# Metabolites annotated in feces of weanling crossbred piglets (positive-mode LC-MS)

Feces were sampled from crossbred (Duroc x Landrace x Yorkshire) male piglets during the first week after weaning at 21 days. The animals included both healthy piglets and piglets with post-weaning diarrhea. Extracts were analysed by reversed-phase liquid chromatography with mass spectrometry in positive ion mode, and compounds were annotated by accurate mass and fragment spectra. Fecal metabolites reflect the diet, the host and the resident microbes.

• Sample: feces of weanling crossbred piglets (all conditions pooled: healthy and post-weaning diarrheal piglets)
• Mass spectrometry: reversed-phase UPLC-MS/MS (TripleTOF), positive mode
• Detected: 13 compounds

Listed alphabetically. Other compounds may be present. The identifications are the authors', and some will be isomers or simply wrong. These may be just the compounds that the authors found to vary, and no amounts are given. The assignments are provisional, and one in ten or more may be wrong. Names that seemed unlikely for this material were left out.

• 12,13-DiHOME
• 4-Hydroxyproline
• 9,10-EpOME
• Biotin
• CAR 18:2
• FA 20:3
• Gly-Val
• Histidine
• Indole-3-acetic acid
• Linoleic acid
• LPE 18:2
• Palmitoleic acid
• Tyramine

Linoleic acid appears together with two oxidised derivatives, the epoxide 9,10-EpOME and the diol 12,13-DiHOME. Indole-3-acetic acid and tyramine are indole and amine products that gut bacteria form from tryptophan and tyrosine. Healthy and diarrheal animals are combined here.